CE 18:0

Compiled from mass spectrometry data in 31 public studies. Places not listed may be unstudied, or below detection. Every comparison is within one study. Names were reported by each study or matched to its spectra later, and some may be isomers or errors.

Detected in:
* blood plasma (Homo sapiens)	4 studies
* blood serum (Homo sapiens)	3 studies
* liver (Mus musculus)	3 studies
* Huh7 cells (Homo sapiens)	1 study
* skeletal muscle (Homo sapiens)	1 study
* heart left ventricle (Homo sapiens)	1 study
* colorectal tumor (Homo sapiens)	1 study
* LIM1215 cells (Homo sapiens)	1 study
* N/TERT-1 cells (Homo sapiens)	1 study
* meningioma (Homo sapiens)	1 study
* OVCAR-8 cells (Homo sapiens)	1 study
* EO771 cells (Mus musculus)	1 study
* gastrocnemius muscle (Mus musculus)	1 study
* skin (Mus musculus)	1 study
* heart (Mus musculus)	1 study
* milk (Mus musculus)	1 study
* inner ear (Mus musculus)	1 study
* brown adipose tissue (Mus musculus)	1 study
* kidney (Mus musculus)	1 study
* blood plasma (Mus musculus)	1 study
* mesenteric adipose tissue (Sus scrofa)	1 study
* retroperitoneal adipose tissue (Sus scrofa)	1 study
* liver (Sus scrofa)	1 study
* blubber (Tursiops truncatus)	1 study

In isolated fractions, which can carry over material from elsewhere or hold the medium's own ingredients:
* BV-2 cells, culture medium (Mus musculus)	1 study

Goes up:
* ischemia-reperfusion injury (45 days) vs uninjured, aged mice, in kidneys of male C57BL/6J mice: 4.1-fold (n=3)
* grade III (anaplastic) vs grade I (benign) meningioma, in human meningioma tumour tissue: 44-fold (n=6)
* MBOAT7 sgRNA vs non-targeting sgRNA, both with MMD overexpression, in human OVCAR-8 ovarian carcinoma cells: 2-fold (n=3)

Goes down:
* fatal vs asymptomatic COVID-19, in serum of adult COVID-19 patients without major comorbidities: 2.9-fold (n=16)
* palmitoleic acid (5 µM, 2 days) vs DMSO, in mouse EO771 breast cancer cells: 1.9-fold (n=3)